# gamma-Glu-Val

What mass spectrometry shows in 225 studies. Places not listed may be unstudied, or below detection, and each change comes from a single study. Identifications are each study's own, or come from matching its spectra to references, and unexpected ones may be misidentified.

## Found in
blood serum (Mus musculus): 23 studies
blood plasma (Homo sapiens): 22 studies
feces (Mus musculus): 21 studies
feces (Homo sapiens): 15 studies
blood serum (Homo sapiens): 12 studies
liver (Mus musculus): 12 studies
blood serum (Rattus norvegicus): 7 studies
blood plasma (Mus musculus): 6 studies
colon contents (Mus musculus): 5 studies
cecal contents (Mus musculus): 5 studies
urine (Homo sapiens): 4 studies
intestinal contents (Mus musculus): 3 studies
lung (Mus musculus): 2 studies
colon (Mus musculus): 2 studies
gastrocnemius muscle (Mus musculus): 2 studies
quadriceps muscle (Mus musculus): 2 studies
brain (Mus musculus): 2 studies
grain (Oryza sativa): 2 studies
feces (Rattus norvegicus): 2 studies
blood serum (Sus scrofa): 2 studies
leaf (Amaranthus caudatus): 1 study
seed (Amaranthus caudatus): 1 study
leaf (Amaranthus cruentus): 1 study
leaf (Amaranthus hypochondriacus): 1 study
leaf (Arrhenatherum elatius): 1 study
fine root (Arrhenatherum elatius): 1 study
polyp (Aurelia coerulea): 1 study
polyp (Aurelia coerulea with Bacillus paramycoides): 1 study
taproot (Beta vulgaris): 1 study
liver (Bos grunniens): 1 study
rumen fluid (Bos grunniens): 1 study
liver (Bos taurus): 1 study
blood plasma (Bos taurus): 1 study
MDBK cells (Bos taurus): 1 study
feces (Bos taurus): 1 study
blood serum (Bos taurus): 1 study
leaf (Bromus erectus): 1 study
blood plasma (Canis lupus familiaris): 1 study
inflorescence (Cannabis sativa): 1 study
skeletal muscle (Capra hircus): 1 study
antler tip mesenchyme (Cervus nippon): 1 study
cultured cells (Chlorella): 1 study
intestine (Danio rerio): 1 study
head (Drosophila melanogaster): 1 study
gut (Eisenia fetida): 1 study
hepatopancreas (Eriocheir sinensis): 1 study
cultured cells (Escherichia coli): 1 study
blood serum (Felis catus): 1 study
leaf (Festuca rubra): 1 study
mycelium (Fusarium oxysporum): 1 study
leaf (Galium mollugo): 1 study
cecal contents (Gallus gallus): 1 study
cecum (Gallus gallus): 1 study
jejunal contents (Gallus gallus): 1 study
subcutaneous adipose tissue (Gallus gallus domesticus): 1 study
leaf (Geranium pratense): 1 study
leaf (Ginkgo biloba): 1 study
HEK293 cells (Homo sapiens): 1 study
liver (Homo sapiens): 1 study
saliva (Homo sapiens): 1 study
colorectal tumor (Homo sapiens): 1 study
seminal plasma (Homo sapiens): 1 study
bronchoalveolar lavage fluid (Homo sapiens): 1 study
colostrum (Homo sapiens): 1 study
A549 cells (Homo sapiens): 1 study
skin fibroblasts (Homo sapiens): 1 study
biliary organoids (Homo sapiens): 1 study
breast (Homo sapiens): 1 study
Ramos cells (Homo sapiens): 1 study
breast milk (Homo sapiens): 1 study
skin (Homo sapiens): 1 study
patient-derived xenograft tumor (Homo sapiens with Mus musculus): 1 study
breast tumor (Homo sapiens): 1 study
uterine fluid (Homo sapiens): 1 study
semen (Homo sapiens): 1 study
MCF-7 cells (Homo sapiens): 1 study
glioblastoma xenograft (Homo sapiens with Mus musculus): 1 study
regulatory T cells (Homo sapiens): 1 study
pancreas (Homo sapiens): 1 study
Panc 10.05 cells (Homo sapiens): 1 study
ISE6 cells (Ixodes scapularis): 1 study
ISE6 cells (Ixodes scapularis with Anaplasma phagocytophilum): 1 study
ISE6 cells (Ixodes scapularis with Borrelia burgdorferi): 1 study
ISE6 cells (Ixodes scapularis with Rickettsia buchneri): 1 study
leaf (Knautia arvensis): 1 study
cultured cells (Komagataella phaffii): 1 study
leaf (Lathyrus pratensis): 1 study
fine root (Lathyrus pratensis): 1 study
leaf (Lotus corniculatus): 1 study
fine root (Lotus corniculatus): 1 study
bud (Lycium barbarum): 1 study
hemolymph (Macrobrachium rosenbergii): 1 study
feces (Manis javanica with Manis pentadactyla): 1 study
seed (Medicago truncatula): 1 study
leaf (Medicago x varia): 1 study
fine root (Medicago x varia): 1 study
feces (Mus musculus with Romboutsia ilealis): 1 study
oral squamous cell carcinoma (Mus musculus): 1 study
4T1 tumor (Mus musculus): 1 study
MSIE cells (Mus musculus): 1 study
intestine (Mus musculus): 1 study
liver tumor (Mus musculus): 1 study
colorectal tumor (Mus musculus): 1 study
colonic contents (Mus musculus): 1 study
gut contents (Mus musculus): 1 study
intestinal contents (Mus musculus with Escherichia coli): 1 study
kidney (Mus musculus): 1 study
NIH-3T3 cells (Mus musculus): 1 study
epididymal white adipose tissue (Mus musculus): 1 study
skeletal muscle (Mus musculus): 1 study
visceral white adipose tissue (Mus musculus): 1 study
prostate (Mus musculus): 1 study
placenta (Mus musculus): 1 study
fetal serum (Mus musculus): 1 study
cerebral cortex (Mus musculus): 1 study
embryonic fibroblasts (Mus musculus): 1 study
peritoneal macrophages (Mus musculus): 1 study
striatum (Mus musculus): 1 study
heart (Mus musculus): 1 study
longissimus dorsi muscle (Ovis aries): 1 study
rhizome (Paris fargesii): 1 study
rhizome (Paris forrestii): 1 study
rhizome (Paris polyphylla): 1 study
rhizome (Paris polyphylla var. yunnanensis): 1 study
leaf (Plantago lanceolata): 1 study
leaf (Prunella vulgaris): 1 study
leaf (Ranunculus acris): 1 study
cultured cells (Raphidocelis subcapitata): 1 study
blood plasma (Rattus norvegicus): 1 study
cecal content (Rattus norvegicus): 1 study
esophagus (Rattus norvegicus): 1 study
kidney (Rattus norvegicus): 1 study
feces (Rhinolophus ferrumequinum): 1 study
cultured cells (Saccharomyces cerevisiae): 1 study
liver (Silurus meridionalis): 1 study
leaf (Solanum tuberosum): 1 study
shoot (Solanum tuberosum): 1 study
heart (Sus scrofa): 1 study
leaf (Taraxacum officinale): 1 study
leaf (Trisetum flavescens): 1 study
fine root (Trisetum flavescens): 1 study
leaf (Vicia cracca): 1 study
fine root (Vicia cracca): 1 study
rhizosphere soil (microbial community with Zea mays): 1 study
supragingival dental plaque (microbial community with Homo sapiens): 1 study

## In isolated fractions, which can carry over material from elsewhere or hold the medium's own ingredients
gastric cancer organoids, culture medium (Homo sapiens): 1 study
Caco-2 cells, culture medium (Homo sapiens): 1 study
MSIE cells, culture medium (Mus musculus): 1 study
cultured cells, culture medium (Saccharomyces cerevisiae): 1 study
cultured cells, culture medium (Saccharomyces cerevisiae with Weissella confusa): 1 study
cultured cells, culture medium (Weissella confusa): 1 study

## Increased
postnatal day 56 vs postnatal day 21, vehicle-treated, in mid-brain segment including basal ganglia of C57BL/6 mice: 1.8x (n=6)
sertraline 1960 µg/L (24 h) vs DMSO solvent control, in cultured cells of the green microalga Raphidocelis subcapitata: 1.8x (n=5)
sertraline 4900 µg/L (24 h) vs DMSO solvent control, in cultured cells of the green microalga Raphidocelis subcapitata: 5.8x (n=4)
Pkm2 knockout (4-hydroxytamoxifen-induced Cre-ER) vs wild type, in immortalized mouse embryonic fibroblasts (Pkm2 floxed, Cre-ER): 2.6x (n=4)
high-fat diet vs control diet, in feces of mice: 1.9x (n=3)
antibiotic treatment vs untreated, in feces of female C57BL/6J mice: 2.5x (n=8)
cultivar Hopi Red Dye vs Golden Giant, in leaves of 2-month-old greenhouse-grown Amaranthus cruentus plants: 1.8x (n=3)
Ace2 knockout vs wild type, in liver of C57BL/6J mice: 2.1x (n=5)
postnatal day 56 vs postnatal day 21, vehicle-treated, in liver of C57BL/6 mice: 2.9x (n=6)
2 mM butyrate (2 days) vs untreated, in immortalized mouse small intestinal epithelial (MSIE) cells: 3.1x (n=4)
oligomycin (1 µM overnight) vs untreated, BCR knockout, in human Ramos Burkitt lymphoma cells: 2.4x (n=4)
120 d storage at 12 °C vs at harvest, in taproots of greenhouse-grown sugarbeet (Beta vulgaris) plants: 2.3x (n=6)

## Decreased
Newcastle disease virus infection (MOI 3, 24 h) vs mock, in human A549 lung carcinoma cells: 2x (n=5)
metformin vs vehicle, day 14 of experimental autoimmune myocarditis, in blood plasma of male BALB/c mice with experimental autoimmune myocarditis: 1.7x (n=6)
high-fat diet vs normal diet, both with LPS, in blood serum of LPS-treated mice: 2.2x (n=6)
DSS-induced colitis vs healthy, in colonic contents of male C57BL/6 mice: 1.8x (n=8)
Weissella confusa-conditioned medium vs fresh YPDM, in culture supernatant of Saccharomyces cerevisiae F23: 2.3x (n=3)
after vs before S. cerevisiae F23 cultivation in Weissella-conditioned medium, in culture supernatant of Saccharomyces cerevisiae F23 vs culture supernatant of Weissella confusa AR1038 grown in YPDM, filter-sterilized: 2.1x (n=3)
infants vs their mothers, 3 months postpartum, in stool of human infants vs stool of postpartum mothers: 5.5x (n=41)
M1 polarization with LPS ± IFN-γ (12 h) vs unpolarized, both after GABA, in thioglycolate-elicited peritoneal macrophages of mice, adherence-purified in culture: 8.3x (n=6)
acute wound edge day 1 vs unwounded skin, in skin biopsies from the lower leg of older human adults: 4.8x (n=13)
acute wound edge day 7 vs unwounded skin, in skin biopsies from the lower leg of older human adults: 5x (n=13)
chronic venous ulcer edge vs unwounded skin, in skin biopsies from the lower leg of older human adults: 4x (n=9)

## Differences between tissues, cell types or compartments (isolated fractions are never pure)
leaf vs fine root, in Geranium pratense: 1.8x higher (n=19)
leaf vs fine root, in Knautia arvensis: 2.1x higher (n=24)
leaf vs fine root, in Medicago x varia: 1.6x higher (n=20)
leaf vs fine root, in Ranunculus acris: 1.9x higher (n=19)